TG 18:0_18:1_22:6

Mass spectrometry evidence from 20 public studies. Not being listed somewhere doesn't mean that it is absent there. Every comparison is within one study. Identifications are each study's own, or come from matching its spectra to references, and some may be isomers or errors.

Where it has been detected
liver (Mus musculus) — 4 studies
blood plasma (Homo sapiens) — 2 studies
LIM1215 cells (Homo sapiens) — 1 study
blood serum (Homo sapiens) — 1 study
OVCAR-8 cells (Homo sapiens) — 1 study
786-O cells (Homo sapiens) — 1 study
PANC-1 cells (Homo sapiens) — 1 study
skin wound (Mus musculus) — 1 study
blood plasma (Mus musculus) — 1 study
skin (Mus musculus) — 1 study
hepatocytes (Mus musculus) — 1 study
renal proximal tubule cells (Mus musculus) — 1 study
heart (Mus musculus) — 1 study
kidney (Mus musculus) — 1 study
retina (Mus musculus) — 1 study
liver (Sus scrofa) — 1 study

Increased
transient MCAO (5 days, control liposomes) vs sham [brain hemisphere of adult male mice]: 2.5× (n=5)

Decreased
clodronate liposomes vs control liposomes, both 5 days after transient MCAO [brain hemisphere of adult male mice]: 1.8× (n=5)